Negative-mode LC-MS metabolite profile of Vitex negundo leaves

Leaves were harvested from field-grown Vitex negundo, a medicinal shrub whose leaves are the part most used in traditional medicine. Fresh tissue was extracted in cold methanol/acetonitrile/water and analysed by reversed-phase LC-MS/MS in negative ion mode. Compound names are putative library matches without authentic standards.

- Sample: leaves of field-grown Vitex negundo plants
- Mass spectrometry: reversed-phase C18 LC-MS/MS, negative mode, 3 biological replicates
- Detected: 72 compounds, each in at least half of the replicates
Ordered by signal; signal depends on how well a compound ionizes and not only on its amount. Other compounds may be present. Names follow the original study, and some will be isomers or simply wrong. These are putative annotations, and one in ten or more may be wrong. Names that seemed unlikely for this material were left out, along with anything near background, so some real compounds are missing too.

1. Isoorientin
2. 6'-O-p-Hydroxybenzoylmussaenosidic acid
3. Isovitexin
4. Luteolin 7-glucuronide
5. Quinic acid
6. Ursolic acid
7. PG 34:3
8. Oleic acid
9. Linoleic acid
10. Apigenin 7-glucuronide
11. 9-HOTrE
12. PG 34:2
13. Mussaenosidic acid
14. Isoquercitrin
15. PG 34:1
16. Cirsimaritin
17. 4,5-Dicaffeoylquinic acid
18. Malic acid
19. Kaempferol
20. 9-HODE
21. 4-Hydroxycinnamic acid
22. Raffinose
23. Palmitoleic acid
24. Isochlorogenic acid B
25. LPC 16:0
26. 3,5-Dicaffeoylquinic acid
27. Chlorogenic acid
28. DGMG 18:3
29. Caffeoylquinic acid
30. Uridine
31. Hispidulin
32. Succinic acid
33. 4-Hydroxybenzoic acid glucoside
34. PE 36:4
35. Salicylic acid
36. Agnuside
37. Apigenin 7-glucoside
38. Gluconic acid
39. FA 18:1;O3
40. PG 32:1
41. Palmitic acid
42. Rutin
43. LPC 18:2
44. Glutamic acid
45. PE 36:3
46. Glucose 1-phosphate
47. PE 36:2
48. Asparagine
49. LPC 18:3
50. Chrysosplenetin
51. 4-Hydroxybenzoic acid
52. Glutamine
53. Pantothenic acid
54. 5-O-Feruloylquinic acid
55. 3-O-Feruloylquinic acid
56. 4-Hydroxybenzaldehyde
57. Neochlorogenic acid
58. 5,7,3',4'-Tetrahydroxy-6,8-dimethoxyflavone
59. Coumaroylquinic acid
60. Vanillic acid
61. Azelaic acid
62. PG 36:3
63. LPE 16:0
64. LPE 18:2
65. Phenylalanine
66. Tryptophan
67. LPE 18:1
68. Aspartic acid
69. Leucine
70. Nicotinic acid
71. Protocatechuic acid
72. Adenine

The leaf list is led by the flavone C-glycosides isoorientin and isovitexin and by 6'-O-p-hydroxybenzoylmussaenosidic acid, an iridoid glucoside ester of the type characteristic of Vitex leaves. Luteolin 7-glucuronide and the chloroplast lipids PG 34:3 and DGMG 18:3 also appear, as expected for photosynthetic tissue.